SM 18:2;O2/18:0

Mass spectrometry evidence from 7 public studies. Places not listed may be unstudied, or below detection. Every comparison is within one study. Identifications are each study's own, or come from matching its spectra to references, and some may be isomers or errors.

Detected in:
- blood serum (Homo sapiens) | 1 study
- blood plasma (Homo sapiens) | 1 study
- milk (Mus musculus) | 1 study
- liver (Mus musculus) | 1 study
- heart (Mus musculus) | 1 study
- brain (Mus musculus) | 1 study
- bone marrow-derived megakaryocytes (Mus musculus) | 1 study